Fatty acids in medium conditioned by mouse 3T3-derived cancer-associated adipocytes with Zeb1 switched off or on

Mouse 3T3-derived adipocytes carrying a tetracycline-regulated Zeb1 construct were co-cultured with EO771 mouse breast cancer cells to make cancer-associated adipocytes. The cancer cells were then removed, and the adipocytes conditioned fresh low-glucose medium with 2% fetal bovine serum for two days. Free and esterified fatty acids in that medium were measured as methyl esters by GC-MS. Zeb1 is a transcription factor; in this system, losing it is proposed to switch on lipolysis in the adipocytes and release fatty acids such as palmitoleic acid.

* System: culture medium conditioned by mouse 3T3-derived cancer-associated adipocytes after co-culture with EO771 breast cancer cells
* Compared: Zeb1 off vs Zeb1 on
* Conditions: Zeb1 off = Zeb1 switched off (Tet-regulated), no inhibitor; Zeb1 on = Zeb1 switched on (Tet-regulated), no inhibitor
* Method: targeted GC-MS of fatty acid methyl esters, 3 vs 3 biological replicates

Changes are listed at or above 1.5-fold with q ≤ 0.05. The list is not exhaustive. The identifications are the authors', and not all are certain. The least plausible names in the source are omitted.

Of 29 compounds tested, 6 were higher and none lower in “Zeb1 off” than in “Zeb1 on”.

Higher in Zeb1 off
FA 24:1: 3.9-fold, q=0.0006; Arachidonic acid: 1.6-fold, q=0.0008; Palmitoleic acid: 1.6-fold, q=0.002; Heptadecanoic acid: 1.6-fold, q=0.001; Docosahexaenoic acid: 1.6-fold, q=0.001; Pentadecanoic acid: 1.5-fold, q=0.002.

Switching Zeb1 off raises several chain types in the medium by about 1.5 to 1.6-fold: the polyunsaturated arachidonic and docosahexaenoic acids, palmitoleic acid, and the odd-chain pentadecanoic and heptadecanoic acids. Nervonic acid (FA 24:1) shows the largest rise, nearly fourfold. The medium contains serum, which also supplies fatty acids, so the measured levels combine serum-derived and adipocyte-released pools.